SM 36:1;O2

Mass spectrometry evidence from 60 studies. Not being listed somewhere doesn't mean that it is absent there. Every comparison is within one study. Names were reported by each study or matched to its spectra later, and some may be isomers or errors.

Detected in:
- blood serum (Homo sapiens); 6 studies
- blood plasma (Homo sapiens); 6 studies
- liver (Mus musculus); 4 studies
- heart (Mus musculus); 4 studies
- colon contents (Mus musculus); 2 studies
- wing (Bombyx mori); 1 study
- young adult (Caenorhabditis elegans); 1 study
- lung (Canis lupus familiaris); 1 study
- lung (Canis lupus familiaris with Toxocara canis); 1 study
- kidney marrow (Danio rerio); 1 study
- peripheral blood mononuclear cells (Homo sapiens); 1 study
- Huh7 cells (Homo sapiens); 1 study
- skeletal muscle (Homo sapiens); 1 study
- heart left ventricle (Homo sapiens); 1 study
- neuroblastoma PDX-derived organoid cells (Homo sapiens); 1 study
- HCT116 cells (Homo sapiens); 1 study
- tear fluid (Homo sapiens); 1 study
- urine (Homo sapiens); 1 study
- N/TERT-1 cells (Homo sapiens); 1 study
- breast milk (Homo sapiens); 1 study
- SH-SY5Y cells (Homo sapiens); 1 study
- brain organoids (Homo sapiens); 1 study
- OVCAR-8 cells (Homo sapiens); 1 study
- 786-O cells (Homo sapiens); 1 study
- corpus callosum (Homo sapiens); 1 study
- breast cancer cell lines (Homo sapiens); 1 study
- monocyte-derived macrophages (Homo sapiens with Mycobacterium tuberculosis); 1 study
- striatum (Mus musculus); 1 study
- cancer-associated adipocytes (Mus musculus); 1 study
- gastrocnemius muscle (Mus musculus); 1 study
- skeletal muscle (Mus musculus); 1 study
- tear fluid (Mus musculus); 1 study
- blood serum (Mus musculus); 1 study
- colon contents (Mus musculus with Toxoplasma gondii); 1 study
- brain (Mus musculus); 1 study
- inner ear (Mus musculus); 1 study
- brown adipose tissue (Mus musculus); 1 study
- blood plasma (Mus musculus); 1 study
- colon contents (Mus musculus with Trichinella spiralis); 1 study
- alveolar macrophages (Mus musculus); 1 study
- skeletal muscle satellite cells (Ovis aries); 1 study
- blood serum (Rattus norvegicus); 1 study
- feces (Rattus norvegicus); 1 study
- biceps femoris muscle (Sus scrofa); 1 study

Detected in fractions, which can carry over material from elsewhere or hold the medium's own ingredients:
- retina, photoreceptor outer segments (Danio rerio); 1 study
- blood plasma, very-low-density lipoproteins (Homo sapiens); 1 study
- BV-2 cells, culture medium (Mus musculus); 1 study

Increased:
- podophyllotoxin (20 mg/kg/day) vs control [serum of Sprague-Dawley rats]: 1.8-fold (n=7)
- Trichinella spiralis infection (8 dpi) vs uninfected [colon contents of male C57BL/6 mice]: 7.4-fold (n=6)